## Metabolites in sperm-free seminal plasma of common bottlenose dolphins (Tursiops truncatus), negative ion mode

Ejaculates from male bottlenose dolphins in managed care were frozen, thawed slowly, and centrifuged at low speed to remove sperm, leaving the seminal plasma. Seminal plasma is the fluid from the accessory sex glands and epididymis in which sperm are carried. Extracts were analysed by reversed-phase liquid chromatography–mass spectrometry with negative ionization.

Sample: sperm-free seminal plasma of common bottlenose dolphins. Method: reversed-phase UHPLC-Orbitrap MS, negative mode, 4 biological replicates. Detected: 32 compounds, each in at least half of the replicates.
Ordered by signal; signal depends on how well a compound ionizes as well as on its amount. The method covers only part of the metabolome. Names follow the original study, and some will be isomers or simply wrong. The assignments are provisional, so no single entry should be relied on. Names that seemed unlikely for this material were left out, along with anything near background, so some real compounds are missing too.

Pantothenic acid; Taurine; Alanine; Glycerophosphoethanolamine; Uric acid; Thymidine; Phenyllactic acid; Phenylalanine; Malic acid; Pseudouridine; Methionine; 2-Aminoadipic acid; Creatine; Hippuric acid; Xanthine; Glutamine; Glycerophosphoglycerol; Erythronic acid; Indoxyl sulfate; Histidine; Indolelactic acid; Tyrosine; Tryptophan; Allantoin; 1-Methylhistidine.
Arachidonic acid; Indole-3-acetic acid; N6-Acetyllysine; Ureidopropionic acid; Arginine; Linoleic acid; N-Acetylgalactosamine.

Pantothenic acid, taurine and alanine are the strongest signals, and free amino acids including phenylalanine, methionine, tyrosine and tryptophan are detected. Freezing and thawing before centrifugation may have released some sperm contents into the fluid.